TG 18:1_18:1_20:4

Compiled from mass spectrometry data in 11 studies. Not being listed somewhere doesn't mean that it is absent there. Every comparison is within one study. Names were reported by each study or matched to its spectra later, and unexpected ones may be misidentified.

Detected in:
• liver (Mus musculus)  4 studies
• heart (Mus musculus)  2 studies
• liver (Canis lupus familiaris)  1 study
• peripheral blood mononuclear cells (Homo sapiens)  1 study
• gingiva (Homo sapiens)  1 study
• blood plasma (Homo sapiens)  1 study
• gastrocnemius muscle (Mus musculus)  1 study
• blood plasma (Mus musculus)  1 study

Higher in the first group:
• methionine-choline deficient diet vs control diet, in liver of mice: 9.5× (n=6)